Leaf versus fine-root metabolites of upright brome (Bromus erectus) from a grassland biodiversity experiment

Upright brome, a perennial grass of dry meadows, was sampled at peak biomass in a grassland biodiversity experiment near Jena, Germany, in which plots range from one to sixty sown species. Leaves and washed fine roots of the same plants were extracted in aqueous methanol and profiled by reversed-phase LC-MS in positive mode. Plots of all diversity levels are combined, so the comparison is between organs. Compound names are software predictions from fragmentation spectra and are tentative.

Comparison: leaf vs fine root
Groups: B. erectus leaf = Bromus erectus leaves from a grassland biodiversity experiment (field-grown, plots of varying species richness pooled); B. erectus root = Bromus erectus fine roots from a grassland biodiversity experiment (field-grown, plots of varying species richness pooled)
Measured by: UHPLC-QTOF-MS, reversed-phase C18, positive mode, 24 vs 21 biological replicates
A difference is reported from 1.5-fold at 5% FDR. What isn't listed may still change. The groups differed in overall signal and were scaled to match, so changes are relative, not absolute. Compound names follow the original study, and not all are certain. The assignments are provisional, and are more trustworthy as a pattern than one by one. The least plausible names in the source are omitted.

Of 62 compounds compared, 9 were higher and 2 lower in “B. erectus leaf” than in “B. erectus root”.

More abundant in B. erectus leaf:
Chrysoeriol: 25x
Kaempferol 3-O-rutinoside: 24x
Sinapoyl glucoside: 6.6x
LPE 18:3: 4.6x
Roseoside: 4.5x
Tyrosine: 3.6x
Pantothenic acid: 3.1x
3-O-Feruloylquinic acid: 2.8x
13-HOTrE: 1.8x

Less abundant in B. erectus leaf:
Glutamine: 6.4x
Stachydrine: 2.9x

Flavonoids lead the leaf side, with chrysoeriol and kaempferol 3-O-rutinoside about 25-fold higher, along with sinapoyl glucoside. Glutamine and stachydrine are higher in fine roots. The roots were washed out of soil, so modest differences should be read cautiously.